LPC 20:2

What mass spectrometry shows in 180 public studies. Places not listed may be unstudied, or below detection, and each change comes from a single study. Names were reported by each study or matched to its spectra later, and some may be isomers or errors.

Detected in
blood serum (Homo sapiens); 28 studies
blood serum (Mus musculus); 28 studies
blood plasma (Homo sapiens); 24 studies
liver (Mus musculus); 16 studies
blood plasma (Mus musculus); 11 studies
blood serum (Rattus norvegicus); 8 studies
blood plasma (Bos taurus); 3 studies
feces (Mus musculus); 3 studies
heart (Mus musculus); 3 studies
blood plasma (Sus scrofa); 3 studies
colon contents (Mus musculus); 2 studies
blood plasma (Rattus norvegicus); 2 studies
blood serum (Sus scrofa); 2 studies
intestinal contents (Acrossocheilus fasciatus); 1 study
liver (Aquarana catesbeiana); 1 study
wing (Bombyx mori); 1 study
liver (Bos grunniens); 1 study
whole organism (Caenorhabditis elegans); 1 study
blood plasma (Canis lupus familiaris); 1 study
uterus (Capra hircus); 1 study
epidermis (Epinephelus fuscoguttatus x Epinephelus lanceolatus); 1 study
hepatopancreas (Eriocheir sinensis); 1 study
cultured cells (Euglena gracilis); 1 study
blood serum (Felis catus); 1 study
blood plasma (Gallus gallus); 1 study
blood plasma (Gallus gallus with Mycoplasma synoviae); 1 study
cecum (Gallus gallus); 1 study
blood (Homo sapiens); 1 study
semen (Homo sapiens); 1 study
myometrium (Homo sapiens); 1 study
colorectal tumor (Homo sapiens); 1 study
skeletal muscle (Homo sapiens); 1 study
heart left ventricle (Homo sapiens); 1 study
HEK293 cells (Homo sapiens); 1 study
diabetic foot ulcer (Homo sapiens with Staphylococcus aureus); 1 study
AGS cells (Homo sapiens); 1 study
saliva (Homo sapiens); 1 study
follicular fluid (Homo sapiens); 1 study
colon (Macaca fascicularis); 1 study
intestinal contents (Micropterus salmoides); 1 study
lung (Mus musculus); 1 study
hippocampus (Mus musculus); 1 study
duodenal contents (Mus musculus); 1 study
jejunal contents (Mus musculus); 1 study
ileal contents (Mus musculus); 1 study
testis (Mus musculus); 1 study
tumor-associated macrophages (Mus musculus); 1 study
cecal contents (Mus musculus); 1 study
gastrocnemius muscle (Mus musculus); 1 study
heart left ventricle (Mus musculus); 1 study
hepatocellular carcinoma (Mus musculus); 1 study
skin wound (Mus musculus); 1 study
colon (Mus musculus); 1 study
skeletal muscle (Mus musculus); 1 study
subcutaneous adipose tissue (Mus musculus); 1 study
NIH-3T3 cells (Mus musculus); 1 study
brown adipose tissue (Mus musculus); 1 study
blood serum (Mus musculus with Babesia microti); 1 study
ovary (Mytilus edulis); 1 study
testis (Mytilus edulis); 1 study
longissimus dorsi muscle (Oryctolagus cuniculus); 1 study
blood serum (Ovis aries); 1 study
colon (Rattus norvegicus); 1 study
liver (Rattus norvegicus); 1 study
lung (Rattus norvegicus); 1 study
liver (Silurus meridionalis); 1 study
ileum (Sus scrofa); 1 study
blubber (Tursiops truncatus); 1 study

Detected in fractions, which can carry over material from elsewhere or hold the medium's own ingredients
gastric cancer organoids, culture medium (Homo sapiens); 1 study
hepatocytes, lipid droplets (Mus musculus); 1 study

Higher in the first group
Euglena gracilis cultured cells; 80 µmol/L gadolinium (8 days) vs normal medium: 8x (n=3)
liver of young male C57BL/6J mice; modified 30% cellulose fiber diet vs regular diet: 1.7x (n=5)
liver of young male C57BL/6J mice; modified 30% inulin fiber diet vs regular diet: 1.6x (n=5)
liver of young male C57BL/6J mice; 30% inulin fiber diet vs regular diet: 2.2x (n=5)

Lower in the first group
blood plasma of male Sprague-Dawley rats; high-fat high-fructose diet vs basal diet (10 weeks): 1.9x (n=6)
human blood plasma; FH-deficient RCC vs no-tumor controls: 2.5x (n=10)
human blood plasma; FH-deficient RCC vs FH-wildtype RCC: 2.4x (n=10)
serum of male C57BL/6 mice; intratracheal LPS (8 h) vs saline: 1.8x (n=5)
serum of Sprague-Dawley rats; forced-swimming fatigue vs normal control: 4.6x (n=3)
serum of adult COVID-19 patients without major comorbidities; fatal vs asymptomatic COVID-19: 1.5x (n=16)
lipid droplets isolated from hepatocytes of male C57BL/6 mice; fasted 14 h vs fed, ATGL knockout: 4.7x (n=3)
liver of female mice fed a high-fat, high-fructose, cholesterol-rich diet; hepatocyte PGC-1α4 overexpression vs Alb-Cre control, females on MASLD diet: 1.5x (n=10)
liver of male mice fed a high-fat, high-fructose, cholesterol-rich diet; hepatocyte PGC-1α4 overexpression vs Alb-Cre control, males on MASLD diet: 1.5x (n=11)